# 3-Hydroxysuberic acid

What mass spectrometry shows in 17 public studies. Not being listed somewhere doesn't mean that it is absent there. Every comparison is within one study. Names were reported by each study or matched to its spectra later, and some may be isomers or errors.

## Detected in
* urine (Homo sapiens): 3 studies
* feces (Homo sapiens): 3 studies
* blood serum (Mus musculus): 3 studies
* liver (Mus musculus): 2 studies
* feces (Felis catus): 1 study
* blood plasma (Homo sapiens): 1 study
* meconium (Homo sapiens): 1 study
* cecal contents (Mus musculus): 1 study
* blood plasma (Mus musculus): 1 study
* fetal serum (Mus musculus): 1 study
* feces (Mus musculus): 1 study
* cecal content (Rattus norvegicus): 1 study
* supragingival dental plaque (microbial community with Homo sapiens): 1 study

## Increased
* high-fat diet vs standard diet, NQO1 transgenic, in liver of adult male C57BL/6J mice: 1.8× (n=5)

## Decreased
* antibiotic treatment vs untreated, in feces of female C57BL/6J mice: 1.9× (n=8)